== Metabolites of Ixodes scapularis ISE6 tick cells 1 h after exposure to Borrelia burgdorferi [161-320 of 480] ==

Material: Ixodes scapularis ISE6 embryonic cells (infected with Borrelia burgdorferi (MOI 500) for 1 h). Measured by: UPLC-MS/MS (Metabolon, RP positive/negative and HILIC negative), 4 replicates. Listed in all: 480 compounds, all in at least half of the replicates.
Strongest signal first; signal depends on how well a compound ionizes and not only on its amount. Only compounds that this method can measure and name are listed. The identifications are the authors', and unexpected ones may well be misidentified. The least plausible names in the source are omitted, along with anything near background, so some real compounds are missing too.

• SPB 16:0;O2 (tentative)
• CAR 4:0
• LPC 18:0
• LPC 18:1
• Sucrose
• gamma-Glu-Met
• N-Acetylserine
• CAR 4:0;OH
• Sphingosine
• LPC 16:0
• Adenosine
• FA 17:1
• Cystathionine
• Pentadecanoic acid
• Threonic acid
• N-Acetylglucosaminylasparagine
• dAMP
• PC 18:1_22:6 (tentative)
• Guanosine
• N-Monomethylarginine
• S-Adenosylmethionine
• Heptadecanoic acid
• SM 35:1;O2
• CDP-choline
• Glucose 6-phosphate
• Pyridoxamine
• SM 18:1;O2/14:0 or SM 16:1;O2/16:0 (tentative)
• gamma-Glu-Gly
• Acetylcholine
• FA 20:3
• Cer 40:2;O2 (tentative)
• 1-Pyrroline-5-carboxylic acid
• PE P-16:0/18:1 (tentative)
• Kynurenine
• PE 18:2_18:2 (tentative)
• gamma-Glu-Ser
• Pyridoxamine 5'-phosphate
• PC P-16:0/18:2 (tentative)
• gamma-Glu-Glu
• CAR 18:0
• 1-Methyladenosine
• Dimethylglycine
• epsilon-(gamma-Glutamyl)lysine
• 3-Dehydrosphinganine
• LacCer 18:1;O2/16:0
• Docosahexaenoic acid
• Glyceric acid
• Adenylosuccinic acid
• 7-Methylguanine
• Ornithine
• Deoxycytidine
• DOPA
• CMP
• N6,N6-Dimethyladenosine
• Nicotinamide
• LPI 18:0
• Homoserine
• 2'-CMP or 3'-CMP
• N6-Carboxymethyllysine
• 4-Aminobenzoic acid
• N-Acetylneuraminic acid
• PE P-16:0/20:4 (tentative)
• PC 14:0_20:4 (tentative)
• LPE 16:0
• GMP
• Stearidonic acid
• Biotin
• Inositol 1-phosphate
• SM 41:2;O2 (tentative)
• SM 18:0;O2/14:0 (tentative)
• Glycerophosphoserine (tentative)
• PE P-16:0/18:2 (tentative)
• Glutaric acid
• 2,3-Dihydroxybutyric acid
• HexCer 18:1;O2/16:0
• Sphingadienine
• 3-Phosphoglyceric acid
• Mannose
• NAD+
• dGMP
• SM 39:1;O2 (tentative)
• Glycerophosphoglycerol
• PC P-16:0/16:1 (tentative)
• N-Acetylisoputreanine
• 2'-O-Methylcytidine
• PG 18:0_18:1
• Tyramine O-sulfate
• gamma-Glu-Leu
• dCMP
• N-Acetylglutamic acid
• alpha-Tocopherol
• Deoxyadenosine
• 3'-AMP
• Taurine
• Putrescine
• MG 18:1
• Erythrose
• dTMP
• SM 42:3;O2 (tentative)
• N-Acetylaspartic acid
• Allantoin
• Galactitol
• gamma-Glu-Ile (tentative)
• ADP
• Sedoheptulose 7-phosphate
• FA 22:5
• Mead acid
• LPS 18:0 (tentative)
• SM 18:1;O2/23:0 (tentative)
• Ribulonic acid or Xylulonic acid or Lyxonic acid (tentative)
• N-Acetylhistamine
• Methyl phosphate
• Indole-3-carboxaldehyde
• 3'-GMP
• Pyridoxine
• N-Acetylalanine
• CAR 16:0
• Cysteine-glutathione disulfide
• N-Acetylglutamine
• Xanthine
• 3'-UMP
• NMN
• 2,4-Dihydroxybutanoic acid
• Fructose
• PC 16:1_18:3 (tentative)
• Dimethylethanolamine
• N-Formylmethionine
• CAR 3:0;DC
• Dihydroxyacetone phosphate
• 3-Hydroxyisovaleric acid
• gamma-Glu-His
• Methylguanidine
• Glycerophosphoinositol (tentative)
• PI 18:0_20:4
• N-Acetylglucosamine 6-phosphate
• Ophthalmic acid
• Methylsuccinic acid
• FA 20:1
• Pseudouridine
• Mannitol or Sorbitol
• Gly-Val
• Cer 32:1;O2 (tentative)
• Methylmalonic acid
• Arabonic acid or Xylonic acid
• UMP
• Galactonic acid
• N-Acetylmethionine
• PC 18:0_22:6
• Phosphoenolpyruvic acid
• Trimethylamine N-oxide
• 13-HODE or 9-HODE
• 2-Phosphoglyceric acid
• Galactosylhydroxylysine
• DG 18:1_18:1 (tentative)
• Glycerol 3-phosphate
• PI 18:1_20:4 (tentative)
• CAR 20:0 (tentative)
• Ribose
• PI 18:1_18:2 (tentative)
• Thymidine